## Lipids identified in mouse heart by negative-mode reversed-phase LC-MS/MS

Hearts were collected from male C57BL/6J mice fed either a normal diet or an atherogenic diet for 8, 16 or 25 weeks, after a 12-hour fast. The atherogenic diet was based on AIN-76 with added cholesterol (1.25%) and cholate (0.5%), a regimen that raises blood cholesterol and promotes arterial plaque in mice. Lipids were extracted from heart tissue and identified by negative-mode reversed-phase LC-MS/MS, with all diet groups and time points considered together.

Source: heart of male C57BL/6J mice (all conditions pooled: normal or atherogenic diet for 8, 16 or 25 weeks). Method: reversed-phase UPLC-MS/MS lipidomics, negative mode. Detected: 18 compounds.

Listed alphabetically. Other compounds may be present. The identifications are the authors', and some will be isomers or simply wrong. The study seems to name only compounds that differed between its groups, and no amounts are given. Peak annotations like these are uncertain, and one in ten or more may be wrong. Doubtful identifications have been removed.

* Arachidic acid
* Cer 18:0;O2/18:1
* Cer 18:1;O2/24:0
* FA 18:1
* FA 20:1
* FA 20:2
* FA 20:3
* FA 20:4
* LPE 16:0
* LPE 18:1
* LPE 18:2
* LPE 22:6
* Palmitic acid
* PC 38:3
* PE 38:4
* PE 38:5
* PE 40:5
* PE P-18:0/22:6

Negative ionization mainly captures free fatty acids and acidic or ethanolamine-containing phospholipids, and that is reflected here. The free fatty acids include saturated, monounsaturated and polyunsaturated species, among them arachidonic acid (FA 20:4), alongside several lysophosphatidylethanolamines and a DHA-containing ethanolamine plasmalogen (PE P-18:0/22:6). Identifications are tentative, based on database matching and fragment spectra.